Title: Mouse fecal metabolites across pseudorabies virus infection, antibiotic depletion and fecal microbiota transplantation (negative ion mode)

Feces were sampled from uninfected mice, mice infected with pseudorabies virus (PRV), antibiotic-treated infected mice, and mice given antibiotics followed by fecal microbiota transplantation (FMT) before infection, mostly at 2 days after infection plus a later 14-day sample from transplanted mice. PRV is a swine alphaherpesvirus that causes a fatal neurological disease in mice. Antibiotics deplete the gut bacteria, and the transplant is meant to restore them.

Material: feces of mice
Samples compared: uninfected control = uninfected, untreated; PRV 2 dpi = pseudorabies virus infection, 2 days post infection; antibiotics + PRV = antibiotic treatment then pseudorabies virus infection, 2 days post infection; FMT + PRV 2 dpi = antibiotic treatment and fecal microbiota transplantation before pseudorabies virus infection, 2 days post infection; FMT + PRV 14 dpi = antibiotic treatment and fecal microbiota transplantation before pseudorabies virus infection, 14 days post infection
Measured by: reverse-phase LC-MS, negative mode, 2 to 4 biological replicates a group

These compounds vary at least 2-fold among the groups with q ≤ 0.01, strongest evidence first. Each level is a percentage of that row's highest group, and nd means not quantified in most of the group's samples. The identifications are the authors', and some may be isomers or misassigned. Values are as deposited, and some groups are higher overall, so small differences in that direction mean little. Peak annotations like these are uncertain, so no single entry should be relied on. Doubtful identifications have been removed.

7-Hydroxy-3-oxocholanoic acid	uninfected control = 100, PRV 2 dpi = 75, antibiotics + PRV = <1, FMT + PRV 2 dpi = 5, FMT + PRV 14 dpi = 2
12-Ketodeoxycholic acid	uninfected control = 100, PRV 2 dpi = 93, antibiotics + PRV = <1, FMT + PRV 2 dpi = <1, FMT + PRV 14 dpi = <1
Allolithocholic acid	uninfected control = 99, PRV 2 dpi = 100, antibiotics + PRV = <1, FMT + PRV 2 dpi = 3, FMT + PRV 14 dpi = 3
11,14-Eicosadienoic acid	uninfected control = 17, PRV 2 dpi = 100, antibiotics + PRV = 2, FMT + PRV 2 dpi = <1, FMT + PRV 14 dpi = <1
Lithocholic acid	uninfected control = 100, PRV 2 dpi = 80, antibiotics + PRV = 2, FMT + PRV 2 dpi = 2, FMT + PRV 14 dpi = 4
Dihydroferulic acid	uninfected control = 100, PRV 2 dpi = 10, antibiotics + PRV = 1, FMT + PRV 2 dpi = 34, FMT + PRV 14 dpi = 86
Enterolactone	uninfected control = 100, PRV 2 dpi = 43, antibiotics + PRV = 2, FMT + PRV 2 dpi = 6, FMT + PRV 14 dpi = 3
Dodecanedioic acid	uninfected control = 100, PRV 2 dpi = 8, antibiotics + PRV = 3, FMT + PRV 2 dpi = 7, FMT + PRV 14 dpi = 11
N-Acetylgalactosamine	uninfected control = 24, PRV 2 dpi = 100, antibiotics + PRV = 3, FMT + PRV 2 dpi = 13, FMT + PRV 14 dpi = 13
LPE 15:0	uninfected control = 86, PRV 2 dpi = 100, antibiotics + PRV = 4, FMT + PRV 2 dpi = 58, FMT + PRV 14 dpi = 42
Pentadecanoic acid	uninfected control = 34, PRV 2 dpi = 100, antibiotics + PRV = 3, FMT + PRV 2 dpi = 18, FMT + PRV 14 dpi = 14
N-Acetylneuraminic acid	uninfected control = 34, PRV 2 dpi = 100, antibiotics + PRV = 4, FMT + PRV 2 dpi = 10, FMT + PRV 14 dpi = 22
FA 22:4	uninfected control = 19, PRV 2 dpi = 100, antibiotics + PRV = 9, FMT + PRV 2 dpi = 5, FMT + PRV 14 dpi = 3
4-Hydroxyphenylacetic acid	uninfected control = 100, PRV 2 dpi = 8, antibiotics + PRV = 7, FMT + PRV 2 dpi = 20, FMT + PRV 14 dpi = 17
Isolithocholic acid	uninfected control = 54, PRV 2 dpi = 100, antibiotics + PRV = 7, FMT + PRV 2 dpi = 17, FMT + PRV 14 dpi = 14
Protocatechuic acid	uninfected control = 30, PRV 2 dpi = 5, antibiotics + PRV = 4, FMT + PRV 2 dpi = 100, FMT + PRV 14 dpi = 64
3-(3-Hydroxyphenyl)propanoic acid	uninfected control = 100, PRV 2 dpi = 7, antibiotics + PRV = 4, FMT + PRV 2 dpi = 30, FMT + PRV 14 dpi = 34
Indolelactic acid	uninfected control = 20, PRV 2 dpi = 6, antibiotics + PRV = 18, FMT + PRV 2 dpi = 54, FMT + PRV 14 dpi = 100
LPE 18:1	uninfected control = 9, PRV 2 dpi = 25, antibiotics + PRV = 100, FMT + PRV 2 dpi = 25, FMT + PRV 14 dpi = 44
3-Oxocholic acid	uninfected control = 60, PRV 2 dpi = 21, antibiotics + PRV = 13, FMT + PRV 2 dpi = 64, FMT + PRV 14 dpi = 100
Azelaic acid	uninfected control = 100, PRV 2 dpi = 9, antibiotics + PRV = 9, FMT + PRV 2 dpi = 11, FMT + PRV 14 dpi = 21
11-Eicosenoic acid	uninfected control = 34, PRV 2 dpi = 100, antibiotics + PRV = 16, FMT + PRV 2 dpi = 15, FMT + PRV 14 dpi = 10
Lauric acid	uninfected control = 42, PRV 2 dpi = 100, antibiotics + PRV = 11, FMT + PRV 2 dpi = 48, FMT + PRV 14 dpi = 70
Xanthosine	uninfected control = 23, PRV 2 dpi = 100, antibiotics + PRV = 11, FMT + PRV 2 dpi = 8, FMT + PRV 14 dpi = 28
LPE 18:2	uninfected control = 27, PRV 2 dpi = 13, antibiotics + PRV = 100, FMT + PRV 2 dpi = 43, FMT + PRV 14 dpi = 41
Adrenic acid	uninfected control = 16, PRV 2 dpi = 100, antibiotics + PRV = 19, FMT + PRV 2 dpi = 11, FMT + PRV 14 dpi = 10
Myristic acid	uninfected control = 28, PRV 2 dpi = 100, antibiotics + PRV = 16, FMT + PRV 2 dpi = 17, FMT + PRV 14 dpi = 19
4-Pyridoxic acid	uninfected control = 100, PRV 2 dpi = 11, antibiotics + PRV = 21, FMT + PRV 2 dpi = 26, FMT + PRV 14 dpi = 60
LPI 18:0	uninfected control = 9, PRV 2 dpi = 33, antibiotics + PRV = 100, FMT + PRV 2 dpi = 29, FMT + PRV 14 dpi = 33
3-Hydroxy-3-methylglutaric acid	uninfected control = 100, PRV 2 dpi = 80, antibiotics + PRV = 21, FMT + PRV 2 dpi = 18, FMT + PRV 14 dpi = 17
Xylose	uninfected control = 15, PRV 2 dpi = 14, antibiotics + PRV = 100, FMT + PRV 2 dpi = 32, FMT + PRV 14 dpi = 87
Galacturonic acid	uninfected control = 100, PRV 2 dpi = 73, antibiotics + PRV = 17, FMT + PRV 2 dpi = 69, FMT + PRV 14 dpi = 99
2-Hydroxy-3-methylbutyric acid	uninfected control = 100, PRV 2 dpi = 58, antibiotics + PRV = 18, FMT + PRV 2 dpi = 69, FMT + PRV 14 dpi = 80
Uracil	uninfected control = 72, PRV 2 dpi = 100, antibiotics + PRV = 24, FMT + PRV 2 dpi = 27, FMT + PRV 14 dpi = 28
Caproic acid	uninfected control = 30, PRV 2 dpi = 100, antibiotics + PRV = 37, FMT + PRV 2 dpi = 30, FMT + PRV 14 dpi = 31
7-Methylguanine	uninfected control = 26, PRV 2 dpi = 27, antibiotics + PRV = 55, FMT + PRV 2 dpi = 63, FMT + PRV 14 dpi = 100

Secondary bile acids such as lithocholic, allolithocholic, 12-ketodeoxycholic and 7-hydroxy-3-oxocholanoic acid are high in uninfected and infected mice but drop to a few percent of that in antibiotic-treated and transplanted mice, since bacteria are needed to make them. Dihydroferulic acid, another bacterial product, recovers progressively after transplantation. Transplanted mice also received antibiotics, and the 14-day sample comes from only two mice.